Urinary metabolites (negative ion mode) in malnourished patients after gastroduodenal reconstruction surgery, before fecal microbiota transplantation

Urine was collected at a fixed morning time from patients who became malnourished after gastric bypass-type gastroduodenal reconstruction, before they received fecal microbiota transplantation (FMT). FMT transfers stool microbes from a healthy donor into the recipient's gut to reshape its microbial community. All of these patients later showed a clinical response, defined as a gain in body mass index. The urine was analysed by untargeted reverse-phase LC-MS with negative ionisation, which favours acids and other anionic compounds.

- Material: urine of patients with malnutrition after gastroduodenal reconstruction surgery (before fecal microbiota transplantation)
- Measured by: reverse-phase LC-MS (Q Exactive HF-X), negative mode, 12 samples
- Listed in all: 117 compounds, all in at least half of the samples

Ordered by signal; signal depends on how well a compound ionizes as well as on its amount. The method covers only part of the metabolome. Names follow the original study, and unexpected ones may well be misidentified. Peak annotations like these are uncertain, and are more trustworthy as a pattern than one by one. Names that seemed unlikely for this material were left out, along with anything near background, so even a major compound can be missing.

Rank,Molecule
1,Phenylacetylglutamine
2,Hippuric acid
3,Isocitric acid
4,Citric acid
5,Xanthine
6,4-Pyridoxic acid
7,Pantothenic acid
8,Pseudouridine
9,4-Hydroxyphenylacetic acid
10,3-Hydroxybutyric acid
11,4-Hydroxyhippuric acid
12,4-Acetamidobutanoic acid
13,Phenylalanine
14,Inositol
15,Fructose
16,Tiglylglycine
17,2-Methylglutaric acid
18,Threonic acid
19,Azelaic acid
20,Isovalerylglycine
21,Isobutyrylglycine
22,Indole-3-acetic acid
23,Creatinine
24,Tyrosine
25,Nicotinuric acid
26,N-Acetylleucine
27,Homovanillic acid
28,Succinic acid
29,Tryptophan
30,Cinnamoylglycine
31,Threonine
32,2-Hydroxyphenylacetic acid
33,N-Acetylaspartic acid
34,Glutaric acid
35,Leucine
36,5-Hydroxyindoleacetic acid
37,Histidine
38,Hypoxanthine
39,Uracil
40,Kynurenic acid
41,3-Methyladipic acid
42,Mannitol
43,Kynurenine
44,Galactitol
45,Urocanic acid
46,Xanthosine
47,Citramalic acid
48,Phenyllactic acid
49,2-Methylguanosine
50,"N2,N2-Dimethylguanosine"
51,cAMP
52,Citraconic acid
53,Quinolinic acid
54,N-Acetylneuraminic acid
55,3-(3-Hydroxyphenyl)propanoic acid
56,N4-Acetylcytidine
57,Gluconic acid
58,Pyroglutamic acid
59,Vanillic acid
60,Orotic acid
61,N6-Acetyllysine
62,4-Hydroxyphenyllactic acid
63,2-Aminoadipic acid
64,Aconitic acid
65,N-Acetylserine
66,Indolelactic acid
67,Inosine
68,2-Hydroxyisocaproic acid
69,Pro-Hyp
70,3-Methylcrotonylglycine
71,2-Hydroxyisobutyric acid
72,Asp-Phe
73,Ascorbic acid
74,N-Acetylphenylalanine
75,gamma-Glu-Leu
76,Phenylacetylglycine
77,Uric acid
78,Dimethylarginine
79,N-Acetyltryptophan
80,Protocatechuic acid
81,Acetaminophen glucuronide
82,Acetylglycine
83,2-Oxoadipic acid
84,Nicotinic acid
85,5-Methyluridine
86,CMPF
87,cGMP
88,N-Acetylglutamic acid
89,Uridine
90,Oxindole-3-acetic acid
91,N-Acetylhistidine
92,Dihydroferulic acid
93,3-Aminoisobutyric acid
94,Glycocholic acid
95,gamma-Glu-Tyr
96,Guanosine
97,Glu-Thr
98,N-Formylmethionine
99,Riboflavin
100,3-Methyl-2-oxobutanoic acid
101,Vanillylmandelic acid
102,3-Methylhistidine
103,Biotin
104,Malic acid
105,Indoxyl sulfate
106,Carnosine
107,Glucaric acid
108,3-Methylxanthine
109,Asp-Glu
110,3-Hydroxy-3-methylglutaric acid
111,Catechol
112,Acesulfame
113,Caffeic acid
114,Lysine
115,3-Hydroxycinnamic acid
116,N-Acetylaspartylglutamic acid
117,5'-Methylthioadenosine

Phenylacetylglutamine and hippuric acid lead the list. Both are conjugates of aromatic acids that are largely made by gut bacteria and then conjugated by the liver and kidney, so they partly reflect gut microbial activity. Citric and isocitric acids follow, along with several short-chain acylglycines such as tiglylglycine, isovalerylglycine and isobutyrylglycine, which are normal urinary products of branched-chain amino acid breakdown.